# 5-Hydroxyhexanoic acid

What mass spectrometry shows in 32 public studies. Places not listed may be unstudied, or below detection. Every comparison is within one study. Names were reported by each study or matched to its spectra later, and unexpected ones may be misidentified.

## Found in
- blood plasma (Homo sapiens): 11 studies
- blood serum (Mus musculus): 6 studies
- blood serum (Homo sapiens): 5 studies
- urine (Homo sapiens): 3 studies
- feces (Homo sapiens): 2 studies
- blood plasma (Mus musculus): 2 studies
- feces (Felis catus): 1 study
- colostrum (Homo sapiens): 1 study
- fetal serum (Mus musculus): 1 study
- cecal content (Rattus norvegicus): 1 study
- blood serum (Sus scrofa): 1 study
- heart (Sus scrofa): 1 study

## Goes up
- high-fat diet vs standard diet, NQO1 transgenic, in blood serum of adult male C57BL/6J mice: 2.4-fold (n=5)
- calorie restriction (fasted overnight) vs ad libitum feeding (not fasted), in blood serum of 87-week-old female C57BL/6J mice: 2.6-fold (n=8)
- calorie restriction in two meals (fasted overnight) vs ad libitum feeding (not fasted), in blood serum of 87-week-old female C57BL/6J mice: 1.9-fold (n=8)

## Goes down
- transplant recipients at acute GVHD onset vs healthy sibling donors, in human EDTA blood plasma from adults in HLA-identical sibling stem cell transplant pairs: 1.6-fold (n=26)